Title: Small molecules in fruits of Oldenlandia diffusa

Oldenlandia diffusa is a small annual herb of the coffee family (Rubiaceae) used in traditional Chinese medicine. Plants grown in a medicinal-herb nursery were sampled while flowering. Fruits were cut off, and each sample pooled tissue from six plants. The freeze-dried powder was extracted in aqueous methanol and measured by targeted LC-MS/MS in positive-ion mode.

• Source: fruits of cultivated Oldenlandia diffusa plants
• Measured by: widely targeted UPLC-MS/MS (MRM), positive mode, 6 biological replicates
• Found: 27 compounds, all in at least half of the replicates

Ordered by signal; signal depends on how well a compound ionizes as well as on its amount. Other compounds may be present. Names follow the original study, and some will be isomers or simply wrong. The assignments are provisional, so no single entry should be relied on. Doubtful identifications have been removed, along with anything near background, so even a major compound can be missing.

1-Hydroxy-2-methylanthraquinone (tentative); Scopoletin (tentative); Betaine; Pipecolic acid; 1,3-Dihydroxy-2-methoxymethyl-9,10-anthraquinone (tentative); Luteolin 7-glucoside (tentative); Neochlorogenic acid; 2-Aminoadipic acid; Choline; Nicotianamine; Spermine; 4-Hydroxycinnamic acid; Epicatechin; Benzoic acid; Dehydroscandoside; Cycloartenol; Catechin; Apigenin 7-glucoside (tentative); Tyramine; Methylasperuloside; Caffeylscandoside; N-Acetylputrescine; Agmatine; Putrescine; 4,5-Dicaffeoylquinic acid; Asperuloside; 6-Methoxygeniposidic acid.

1-Hydroxy-2-methylanthraquinone, the coumarin scopoletin and betaine lead the list. Several iridoid glycosides also appear, including asperuloside, methylasperuloside, dehydroscandoside and caffeylscandoside; these compounds are characteristic of Rubiaceae.